## Hepatic bile acids in male mice fed chow, calorie-restricted or high-fat diets for 12 weeks

Male C57BL/6J mice were fed chow ad libitum, 60% of chow calories, or a high-fat diet (D12492) for 12 weeks. All were fasted overnight before liver collection. Hepatic bile acids were quantified by targeted liquid chromatography–tandem mass spectrometry.

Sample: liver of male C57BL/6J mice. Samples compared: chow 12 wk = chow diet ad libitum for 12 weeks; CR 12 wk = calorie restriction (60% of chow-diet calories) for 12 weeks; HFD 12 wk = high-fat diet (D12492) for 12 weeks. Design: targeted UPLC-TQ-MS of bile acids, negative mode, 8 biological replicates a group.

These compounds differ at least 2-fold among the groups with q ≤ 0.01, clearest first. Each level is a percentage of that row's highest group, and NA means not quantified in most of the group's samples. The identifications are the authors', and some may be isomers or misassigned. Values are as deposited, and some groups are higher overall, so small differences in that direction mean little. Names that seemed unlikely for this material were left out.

  Tauro-beta-muricholic acid | chow 12 wk = 44, CR 12 wk = 100, HFD 12 wk = 6
  Cholic acid | chow 12 wk = 11, CR 12 wk = 100, HFD 12 wk = 8
  7-Ketodeoxycholic acid | chow 12 wk = 40, CR 12 wk = 100, HFD 12 wk = 23
  Deoxycholic acid | chow 12 wk = 36, CR 12 wk = 100, HFD 12 wk = 25
  Tauro-omega-muricholic acid | chow 12 wk = 100, CR 12 wk = 78, HFD 12 wk = 33
  Glycocholic acid | chow 12 wk = 39, CR 12 wk = 100, HFD 12 wk = 68

Calorie-restricted livers show the highest levels of cholic acid, deoxycholic acid, 7-ketodeoxycholic acid and tauro-beta-muricholic acid. High-fat-fed livers show the lowest levels of cholic acid and tauro-beta-muricholic acid.